# PC 16:0_22:6

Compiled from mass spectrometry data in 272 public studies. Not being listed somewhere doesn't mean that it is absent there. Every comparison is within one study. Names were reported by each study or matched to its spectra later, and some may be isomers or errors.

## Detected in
- blood plasma (Homo sapiens) | 28 studies
- blood serum (Homo sapiens) | 26 studies
- blood serum (Mus musculus) | 20 studies
- liver (Mus musculus) | 17 studies
- feces (Mus musculus) | 11 studies
- heart (Mus musculus) | 8 studies
- blood plasma (Mus musculus) | 7 studies
- blood serum (Rattus norvegicus) | 7 studies
- brain (Mus musculus) | 6 studies
- feces (Homo sapiens) | 5 studies
- colon (Mus musculus) | 5 studies
- breast milk (Homo sapiens) | 3 studies
- cecal contents (Mus musculus) | 3 studies
- hippocampus (Mus musculus) | 3 studies
- blood plasma (Rattus norvegicus) | 3 studies
- blood serum (Sus scrofa) | 3 studies
- liver (Eleutheronema tetradactylum) | 2 studies
- blood plasma (Gallus gallus) | 2 studies
- HCT116 cells (Homo sapiens) | 2 studies
- colorectal tumor (Homo sapiens) | 2 studies
- HepG2 cells (Homo sapiens) | 2 studies
- MDA-MB-231 cells (Homo sapiens) | 2 studies
- intestinal contents (Larimichthys crocea) | 2 studies
- lung (Mus musculus) | 2 studies
- striatum (Mus musculus) | 2 studies
- RAW264.7 cells (Mus musculus) | 2 studies
- intestinal contents (Mus musculus) | 2 studies
- skeletal muscle (Mus musculus) | 2 studies
- colon contents (Mus musculus) | 2 studies
- gastrocnemius muscle (Mus musculus) | 2 studies
- kidney (Mus musculus) | 2 studies
- cecal content (Rattus norvegicus) | 2 studies
- coral fragment (Acropora digitifera) | 1 study
- skin (Anas platyrhynchos) | 1 study
- coelomic fluid (Azumapecten farreri) | 1 study
- mammary epithelial cells (Bos taurus) | 1 study
- blood serum (Canis lupus familiaris) | 1 study
- lung (Canis lupus familiaris) | 1 study
- lung (Canis lupus familiaris with Toxocara canis) | 1 study
- blood plasma (Capra hircus) | 1 study
- semen (Capra hircus) | 1 study
- blood serum (Capra hircus) | 1 study
- sperm (Crassostrea gigas) | 1 study
- oocytes (Crassostrea gigas) | 1 study
- CHO cells (Cricetulus griseus) | 1 study
- hindgut (Cyprinus carpio) | 1 study
- hindgut (Cyprinus carpio with Aeromonas hydrophila) | 1 study
- larva (Danio rerio) | 1 study
- kidney marrow (Danio rerio) | 1 study
- intestine (Eleutheronema tetradactylum) | 1 study
- cultured cells (Emiliania huxleyi) | 1 study
- cultured cells (Emiliania huxleyi with Emiliania huxleyi virus) | 1 study
- cultured cells (Euglena gracilis) | 1 study
- feces (Felis catus) | 1 study
- blood plasma (Gallus gallus with Mycoplasma synoviae) | 1 study
- cecal contents (Gallus gallus) | 1 study
- blood serum (Gallus gallus) | 1 study
- blood (Homo sapiens) | 1 study
- liver (Homo sapiens) | 1 study
- MT-4 cells (Homo sapiens) | 1 study
- nasal lavage fluid (Homo sapiens) | 1 study
- Huh7 cells (Homo sapiens) | 1 study
- iPSC-derived brain organoids (Homo sapiens) | 1 study
- colostrum (Homo sapiens) | 1 study
- LIM1215 cells (Homo sapiens) | 1 study
- stomach (Homo sapiens) | 1 study
- diabetic foot ulcer (Homo sapiens with Staphylococcus aureus) | 1 study
- left atrial appendage (Homo sapiens) | 1 study
- tear fluid (Homo sapiens) | 1 study
- seminal plasma (Homo sapiens) | 1 study
- N/TERT-1 cells (Homo sapiens) | 1 study
- A549 cells (Homo sapiens) | 1 study
- A549 cells (Homo sapiens with Alphainfluenzavirus influenzae) | 1 study
- 786-O xenograft tumor (Homo sapiens with Mus musculus) | 1 study
- vitreous humor (Homo sapiens) | 1 study
- cortical organoids (Homo sapiens) | 1 study
- podocytes (Homo sapiens) | 1 study
- SH-SY5Y cells (Homo sapiens) | 1 study
- gastric cancer cell lines (Homo sapiens) | 1 study
- corneal epithelial cells (Homo sapiens with Panax notoginseng) | 1 study
- A2780/DDP cells (Homo sapiens) | 1 study
- Ramos cells (Homo sapiens) | 1 study
- saliva (Homo sapiens) | 1 study
- urine (Homo sapiens) | 1 study
- B cells (Homo sapiens) | 1 study
- B cells (Homo sapiens with Human gammaherpesvirus 4) | 1 study
- PC-3M cells (Homo sapiens) | 1 study
- skin (Homo sapiens) | 1 study
- patient-derived xenograft tumor (Homo sapiens with Mus musculus) | 1 study
- breast tumor (Homo sapiens) | 1 study
- meconium (Homo sapiens) | 1 study
- leukocytes (Homo sapiens) | 1 study
- blood plasma (Homo sapiens with Trypanosoma brucei) | 1 study
- gingiva (Homo sapiens) | 1 study
- oropharynx (Homo sapiens) | 1 study
- uterine fluid (Homo sapiens) | 1 study
- meningioma (Homo sapiens) | 1 study
- semen (Homo sapiens) | 1 study
- MCF-7 cells (Homo sapiens) | 1 study
- glioblastoma xenograft (Homo sapiens with Mus musculus) | 1 study
- regulatory T cells (Homo sapiens) | 1 study
- colorectum (Homo sapiens) | 1 study
- OVCAR-8 cells (Homo sapiens) | 1 study
- corpus callosum (Homo sapiens) | 1 study
- PANC-1 cells (Homo sapiens) | 1 study
- SW1990 cells (Homo sapiens) | 1 study
- pancreas (Homo sapiens) | 1 study
- Panc 10.05 cells (Homo sapiens) | 1 study
- breast cancer cell lines (Homo sapiens) | 1 study
- ISE6 cells (Ixodes scapularis) | 1 study
- ISE6 cells (Ixodes scapularis with Anaplasma phagocytophilum) | 1 study
- ISE6 cells (Ixodes scapularis with Borrelia burgdorferi) | 1 study
- ISE6 cells (Ixodes scapularis with Rickettsia buchneri) | 1 study
- EO771 cells (Mus musculus) | 1 study
- bone marrow-derived osteoclasts (Mus musculus) | 1 study
- medial prefrontal cortex (Mus musculus) | 1 study
- BV-2 cells (Mus musculus) | 1 study
- tumor-associated macrophages (Mus musculus) | 1 study
- frontal lobe (Mus musculus) | 1 study
- skin wound (Mus musculus) | 1 study
- 4T1 tumor (Mus musculus) | 1 study
- skin (Mus musculus) | 1 study
- MSIE cells (Mus musculus) | 1 study
- C2C12 cells (Mus musculus) | 1 study
- hepatocytes (Mus musculus) | 1 study
- left ventricle (Mus musculus) | 1 study
- colorectal tumor (Mus musculus) | 1 study
- subcutaneous adipose tissue (Mus musculus) | 1 study
- intestinal contents (Mus musculus with Escherichia coli) | 1 study
- epididymal white adipose tissue (Mus musculus) | 1 study
- visceral white adipose tissue (Mus musculus) | 1 study
- CD8-positive T cells (Mus musculus) | 1 study
- embryonic stem cells (Mus musculus) | 1 study
- prostate (Mus musculus) | 1 study
- placenta (Mus musculus) | 1 study
- fetal serum (Mus musculus) | 1 study
- quadriceps muscle (Mus musculus) | 1 study
- embryonic fibroblasts (Mus musculus) | 1 study
- eye (Mus musculus) | 1 study
- bone marrow-derived megakaryocytes (Mus musculus) | 1 study
- cerebral cortex (Mus musculus) | 1 study
- retina (Mus musculus) | 1 study
- abdominal aorta (Oryctolagus cuniculus) | 1 study
- skeletal muscle satellite cells (Ovis aries) | 1 study
- left ventricle (Papio anubis) | 1 study
- esophagus (Rattus norvegicus) | 1 study
- left ventricle (Rattus norvegicus) | 1 study
- hepatocytes (Rattus norvegicus) | 1 study
- cardiomyocytes (Rattus norvegicus) | 1 study
- intestinal contents (Salmo salar) | 1 study
- intestine (Seriola dumerili) | 1 study
- liver (Silurus meridionalis) | 1 study
- heart (Sus scrofa) | 1 study
- liver (Sus scrofa) | 1 study
- blubber (Tursiops truncatus) | 1 study

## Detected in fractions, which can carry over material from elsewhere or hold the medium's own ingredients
- retina, photoreceptor outer segments (Danio rerio) | 1 study
- Huh7 cells, Golgi apparatus (Homo sapiens) | 1 study
- PANC-1 cells, culture medium (Homo sapiens) | 1 study
- adipocytes, culture medium (Homo sapiens) | 1 study
- brain, synaptic vesicles (Mus musculus) | 1 study
- brain, synaptic junctions (Mus musculus) | 1 study
- brain, crude synaptosomal fraction (Rattus norvegicus) | 1 study
- brain, synaptosomes (Rattus norvegicus) | 1 study
- brain, synaptic junctions (Rattus norvegicus) | 1 study

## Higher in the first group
- 24 h activation vs naive (0 h) [splenic CD8+ T cells from 8-week-old C57BL/6J mice, cultured in vitro]: 2.2× (n=3)
- 48 h activation vs naive (0 h) [splenic CD8+ T cells from 8-week-old C57BL/6J mice, cultured in vitro]: 2.4× (n=3)
- antibiotic treatment vs untreated [feces of female C57BL/6J mice]: 4.7× (n=8)
- periodontitis vs periodontally healthy [human gingival tissue biopsies]: 1.6× (n=32)
- chronic venous ulcer edge vs unwounded skin [skin biopsies from the lower leg of older human adults]: 1.9× (n=9)

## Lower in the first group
- rheumatoid arthritis responding to TNF-alpha inhibitors vs healthy [human blood plasma]: 1.6× (n=10)
- diabetic kidney disease vs controls [fasting blood serum from adults]: 2× (n=8)
- day 3 vs day 1 of megakaryocyte differentiation [megakaryocytes differentiated in culture with thrombopoietin from bone marrow cells of C57BL/6J mice]: 1.9× (n=3)
- day 7 vs day 1 of megakaryocyte differentiation [megakaryocytes differentiated in culture with thrombopoietin from bone marrow cells of C57BL/6J mice]: 1.6× (n=3)
- Pkm2 knockout (4-hydroxytamoxifen-induced Cre-ER) vs wild type [immortalized mouse embryonic fibroblasts (Pkm2 floxed, Cre-ER)]: 1.9× (n=4)
- palmitoleic acid (5 µM, 2 days) vs DMSO [mouse EO771 breast cancer cells]: 1.6× (n=3)
- ischemia-reperfusion injury (45 days) vs uninjured, aged mice [kidneys of male C57BL/6J mice]: 1.6× (n=3)
- hepatocyte PGC-1α4 overexpression vs Alb-Cre control, females on MASLD diet [liver of female mice fed a high-fat, high-fructose, cholesterol-rich diet]: 2.5× (n=10)
- hepatocyte PGC-1α4 overexpression vs Alb-Cre control, males on MASLD diet [liver of male mice fed a high-fat, high-fructose, cholesterol-rich diet]: 2.2× (n=11)
- gonadotropin-treated idiopathic hypogonadotropic hypogonadism vs healthy [seminal plasma of men]: 13× (n=13)
- 500 nM IKE vs DMSO (24 h) [human SU-DHL-6 diffuse large B cell lymphoma cells]: 1.7× (n=3)
- 1 µM IKE vs DMSO (24 h) [human SU-DHL-6 diffuse large B cell lymphoma cells]: 2× (n=3)